Metabolites detected in subalpine spruce forest topsoil from giant panda habitat (LC-MS, negative mode)

Topsoil from the upper 10 cm was sampled in a natural forest and in spruce plantations in Sichuan, China. The plantations were unthinned, thinned, or thinned with the understory removed. Composite soil cores were extracted with methanol and water, and the extracts were surveyed by untargeted liquid chromatography–mass spectrometry in negative ion mode. Compounds were named by matching against spectral databases, and the list pools all forest treatments.

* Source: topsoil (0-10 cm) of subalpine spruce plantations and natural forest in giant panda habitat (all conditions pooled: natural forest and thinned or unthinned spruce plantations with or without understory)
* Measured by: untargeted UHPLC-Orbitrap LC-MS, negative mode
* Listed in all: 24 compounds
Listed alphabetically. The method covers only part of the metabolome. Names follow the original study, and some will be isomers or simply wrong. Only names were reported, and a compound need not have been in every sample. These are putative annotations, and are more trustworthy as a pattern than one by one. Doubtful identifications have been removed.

* 10,16-Dihydroxyhexadecanoic acid
* 2-Oxoglutaric acid
* 3-Hydroxybutyric acid
* 3-Methyl-2-oxovaleric acid
* 4-Hydroxyphenyllactic acid
* Asparagine
* Aspartic acid
* Azelaic acid
* Citric acid
* Ferulic acid
* Glutamic acid
* Glycerophosphoethanolamine
* Glycerophosphoinositol
* Guanosine
* Inosine
* Isocitric acid
* LL-2,6-Diaminopimelic acid
* Malic acid
* myo-Inositol
* Quinic acid
* Serine
* Shikimic acid
* Uridine
* Xanthine

The names span central carbon metabolism (citric, isocitric, 2-oxoglutaric and malic acids), amino acids and nucleosides, which are typical of living or recently lysed soil microbes. Several compounds point to specific sources: diaminopimelic acid comes from bacterial cell walls, while shikimic, quinic and ferulic acids and the cutin monomer 10,16-dihydroxyhexadecanoic acid are characteristic of plant material and litter. These identifications come from database matching and are tentative.